# Phospholipids and sphingolipids in healthy adult blood plasma by negative-mode LC-MS/MS

Lipids were extracted with methanol and MTBE from citrate plasma of healthy adult volunteers, who were controls in a COVID-19 hospital study. The extracts were separated by reversed-phase liquid chromatography and analysed by high-resolution tandem mass spectrometry in negative ion mode. Concentrations were estimated against deuterated internal standards for each lipid class. Negative mode favours phospholipids, sphingomyelins, sterol sulfates and free fatty acids.

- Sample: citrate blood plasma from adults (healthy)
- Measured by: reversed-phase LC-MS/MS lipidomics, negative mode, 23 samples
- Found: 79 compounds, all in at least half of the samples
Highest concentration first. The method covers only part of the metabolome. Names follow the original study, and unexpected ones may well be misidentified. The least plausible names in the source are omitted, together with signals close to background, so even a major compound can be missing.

rank,metabolite
1,PC 16:0_18:2
2,LPC 16:0
3,PC 16:0_18:1
4,PC 18:0_18:2
5,SM 18:1;O2/16:0
6,PC 16:0_20:4
7,LPC 18:2
8,LPC 18:0
9,PC 18:1_18:2
10,PC 18:0_20:4
11,SM 18:1;O2/24:1
12,LPC 18:1
13,PC 16:0_22:6
14,PI 18:0_20:4
15,PC 18:0_18:1
16,SM 18:2;O2/16:0
17,PC 18:1_20:4
18,SM 18:2;O2/24:1
19,SM 18:1;O2/18:0
20,ST 27:1;O;S
21,SM 18:1;O2/23:0
22,PE O-18:1_20:4
23,PC 18:0_22:6
24,PE O-16:1_20:4
25,LPC 20:4
26,PC 16:0_20:5
27,PC 16:0_16:1
28,PE 18:0_20:4
29,LPE 18:2
30,PE O-18:2_20:4
31,PE 18:1_18:1
32,PI 18:0_18:2
33,PE O-16:1_22:6
34,LPE 18:1
35,PC O-16:1_18:2
36,PE 16:0_20:4
37,PE 16:0_22:6
38,LPE 18:0
39,LPE 20:4
40,PE O-18:1_18:2
41,LPC 16:1
42,PE 16:0_18:2
43,PI 16:0_20:4
44,PI 16:0_18:1
45,LPC 20:3
46,LPE 16:0
47,PI 18:0_20:3
48,PE O-16:1_18:2
49,PI 18:0_18:1
50,PE O-18:2_22:6
51,LPE 22:6
52,PE 18:1_18:2
53,LPC 17:0
54,LPC 22:6
55,PE O-18:2_18:2
56,LPC 14:0
57,PI 16:0_18:2
58,PI 18:1_18:2
59,PE 18:0_18:1
60,PE 16:0_18:1
61,FA 18:1
62,PE 18:0_22:6
63,PI 18:0_22:6
64,PI 18:1_20:4
65,LPE O-18:1
66,FA 18:2
67,LPE O-16:1
68,LPE 20:3
69,PI 18:0_22:5
70,PI 16:0_22:6
71,LPC 22:5
72,PE O-20:1_20:4
73,PI 16:0_16:1
74,PI 17:0_20:4
75,LPE 22:5
76,LPE O-18:2
77,FA 20:4
78,FA 22:6
79,LPE 22:4

Phosphatidylcholines led by PC 16:0_18:2, lysophosphatidylcholines and sphingomyelin SM 18:1;O2/16:0 rank highest, followed by phosphatidylinositols, ether-linked phosphatidylethanolamines and lysophosphatidylethanolamines at lower levels. Cholesterol sulfate (ST 27:1;O;S) is also detected. Free fatty acids rank low in this healthy group.